3-Hydroxyphenylacetic acid

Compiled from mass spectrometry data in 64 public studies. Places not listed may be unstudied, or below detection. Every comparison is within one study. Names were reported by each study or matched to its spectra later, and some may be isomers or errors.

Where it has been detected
- feces (Mus musculus)	12 studies
- feces (Homo sapiens)	8 studies
- urine (Homo sapiens)	7 studies
- rumen fluid (Bos taurus)	4 studies
- cecal contents (Mus musculus)	4 studies
- cecal contents (Gallus gallus)	3 studies
- blood serum (Homo sapiens)	3 studies
- blood serum (Mus musculus)	3 studies
- cecal contents (Rattus norvegicus)	3 studies
- blood plasma (Homo sapiens)	2 studies
- feces (Rattus norvegicus)	2 studies
- rectal contents (Bos taurus)	1 study
- blood serum (Bos taurus)	1 study
- feces (Bos taurus)	1 study
- feces (Felis catus)	1 study
- ileal contents (Gallus gallus)	1 study
- feces (Gallus gallus)	1 study
- saliva (Homo sapiens)	1 study
- feces (Manis javanica with Manis pentadactyla)	1 study
- blood serum (Moschus berezovskii)	1 study
- intestinal contents (Mus musculus)	1 study
- colon contents (Mus musculus)	1 study
- liver (Mus musculus)	1 study
- urine (Mus musculus)	1 study
- feces (Taeniopygia guttata)	1 study

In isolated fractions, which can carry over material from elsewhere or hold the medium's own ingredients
- proximal colon, mucus (Mus musculus)	1 study
- mid colon, mucus (Mus musculus)	1 study
- distal colon, mucus (Mus musculus)	1 study

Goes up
- critical vs asymptomatic COVID-19 — serum of adult COVID-19 patients without major comorbidities — 3.3x (n=5)
- Charles River (hyperparasitemia-susceptible) vs Jackson (resistant) vendor mice — cecal content of 7-week-old female C57BL/6 mice — 1.6x (n=6)
- Envigo (hyperparasitemia-susceptible) vs Jackson (resistant) vendor mice — cecal content of 7-week-old female C57BL/6 mice — 1.6x (n=6)
- preventive D-lactate-free probiotic vs none, both with DSS colitis — feces of adult C57BL/6J mice — 4.5x (n=10)
- paeonol 50 mg/kg vs vehicle, both with 3% DSS colitis — feces of male BALB/c mice — 6.8x (n=7)
- paeonol 100 mg/kg vs vehicle, both with 3% DSS colitis — feces of male BALB/c mice — 6.9x (n=8)

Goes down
- inflammatory bowel disease vs healthy controls — human feces — 3.8x (n=43)
- antibiotic treatment vs untreated — feces of female C57BL/6J mice — quantified only in control (n=8)
- 4-day antibiotics vs untreated, mid colon — mucus layer scraped from the mid colon of mice — 10x (n=8)
- 4-day antibiotics vs untreated, proximal colon — mucus layer scraped from the proximal colon of mice — 11x (n=8)
- ultra-processed diet vs unprocessed diet (2 weeks each, crossover) — urine (spot and 24-h) of adults in an inpatient feeding trial — 7.2x (n=20)